Title: Liver metabolites in mice on a control diet, a high-fat high-sucrose diet, or the high-fat diet with yogurt

Male mice were fed a low-fat, low-sucrose control diet or a high-fat, high-sucrose diet for 12 weeks to model obesity-linked insulin resistance. A third group received the high-fat diet with lyophilized yogurt incorporated. Livers from two independent feeding studies were profiled with untargeted LC-MS/MS. Besides fat and sucrose, the high-fat diet also differs from the control diet in its protein source.

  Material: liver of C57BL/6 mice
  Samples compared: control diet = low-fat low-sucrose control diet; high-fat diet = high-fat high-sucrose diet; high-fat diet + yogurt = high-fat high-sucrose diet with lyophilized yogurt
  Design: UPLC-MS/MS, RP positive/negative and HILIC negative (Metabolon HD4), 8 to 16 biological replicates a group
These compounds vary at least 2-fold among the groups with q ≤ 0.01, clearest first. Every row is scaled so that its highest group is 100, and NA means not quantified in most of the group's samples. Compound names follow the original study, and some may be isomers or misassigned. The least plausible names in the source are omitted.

  CAR 22:4 (tentative) [control diet = 20, high-fat diet = 83, high-fat diet + yogurt = 100]
  CAR 20:2 (tentative) [control diet = 16, high-fat diet = 72, high-fat diet + yogurt = 100]
  Cholest-4-en-3-one [control diet = 18, high-fat diet = 94, high-fat diet + yogurt = 100]
  CAR 18:2 (tentative) [control diet = 29, high-fat diet = 79, high-fat diet + yogurt = 100]
  Hydroxyproline [control diet = 100, high-fat diet = 30, high-fat diet + yogurt = 31]
  Allantoic acid [control diet = 28, high-fat diet = 100, high-fat diet + yogurt = 93]
  CAR 18:0 [control diet = 36, high-fat diet = 92, high-fat diet + yogurt = 100]
  CAR 17:0 (tentative) [control diet = 34, high-fat diet = 83, high-fat diet + yogurt = 100]
  CAR 18:3 (tentative) [control diet = 30, high-fat diet = 80, high-fat diet + yogurt = 100]
  CAR 16:0 [control diet = 35, high-fat diet = 88, high-fat diet + yogurt = 100]
  N2-Acetyllysine [control diet = 100, high-fat diet = 44, high-fat diet + yogurt = 46]
  CAR 22:6 (tentative) [control diet = 39, high-fat diet = 100, high-fat diet + yogurt = 95]
  Pantetheine [control diet = 100, high-fat diet = 43, high-fat diet + yogurt = 37]
  CAR 14:0 [control diet = 31, high-fat diet = 75, high-fat diet + yogurt = 100]
  N2,N5-Diacetylornithine [control diet = 100, high-fat diet = 35, high-fat diet + yogurt = 35]
  3-Hydroxyisobutyric acid [control diet = 100, high-fat diet = 42, high-fat diet + yogurt = 48]
  Hypotaurine [control diet = 100, high-fat diet = 41, high-fat diet + yogurt = 43]
  Phenol sulfate [control diet = 100, high-fat diet = 15, high-fat diet + yogurt = 31]
  N-Formylmethionine [control diet = 100, high-fat diet = 42, high-fat diet + yogurt = 43]
  Ala-Ala [control diet = 100, high-fat diet = 33, high-fat diet + yogurt = 37]
  SPB 16:1;O2 (tentative) [control diet = 43, high-fat diet = 61, high-fat diet + yogurt = 100]
  Isovalerylglycine [control diet = 100, high-fat diet = 38, high-fat diet + yogurt = 41]
  CAR 20:0 (tentative) [control diet = 36, high-fat diet = 94, high-fat diet + yogurt = 100]
  CAR 20:1 (tentative) [control diet = 35, high-fat diet = 84, high-fat diet + yogurt = 100]
  Phe-Thr [control diet = 100, high-fat diet = 29, high-fat diet + yogurt = 27]
  Trimethylamine N-oxide [control diet = 100, high-fat diet = 38, high-fat diet + yogurt = 43]
  1-Ribosylimidazoleacetic acid (tentative) [control diet = 100, high-fat diet = 40, high-fat diet + yogurt = 41]
  3-Ureidopropionic acid [control diet = 42, high-fat diet = 100, high-fat diet + yogurt = 86]
  Gly-Asn [control diet = 100, high-fat diet = 44, high-fat diet + yogurt = 49]
  CAR 8:0 [control diet = 45, high-fat diet = 97, high-fat diet + yogurt = 100]
  CAR 12:0 [control diet = 40, high-fat diet = 96, high-fat diet + yogurt = 100]
  CAR 10:0 [control diet = 37, high-fat diet = 100, high-fat diet + yogurt = 91]
  CAR 10:1 [control diet = 43, high-fat diet = 96, high-fat diet + yogurt = 100]
  CAR 16:0;OH [control diet = 50, high-fat diet = 98, high-fat diet + yogurt = 100]
  NADH [control diet = 43, high-fat diet = 62, high-fat diet + yogurt = 100]
  UDP-glucuronic acid [control diet = 29, high-fat diet = 100, high-fat diet + yogurt = 96]
  NAD+ [control diet = 48, high-fat diet = 82, high-fat diet + yogurt = 100]
  CAR 14:1 (tentative) [control diet = 46, high-fat diet = 96, high-fat diet + yogurt = 100]
  Val-Thr [control diet = 100, high-fat diet = 42, high-fat diet + yogurt = 37]
  gamma-Glu-Gly [control diet = 100, high-fat diet = 48, high-fat diet + yogurt = 45]
  CAR 2:0 [control diet = 49, high-fat diet = 74, high-fat diet + yogurt = 100]
  beta-Muricholic acid [control diet = 100, high-fat diet = 39, high-fat diet + yogurt = 49]
  CAR 20:3 (tentative) [control diet = 50, high-fat diet = 90, high-fat diet + yogurt = 100]

Long-chain acylcarnitines (C14 to C22) are lowest in control livers and high in both high-fat groups, a sign of increased fatty acid delivery to the liver. Hydroxyproline, hypotaurine, trimethylamine N-oxide, N-formylmethionine and several dipeptides instead peak on the control diet. Because the diets differ in composition, some of these differences may reflect dietary intake rather than liver metabolism itself.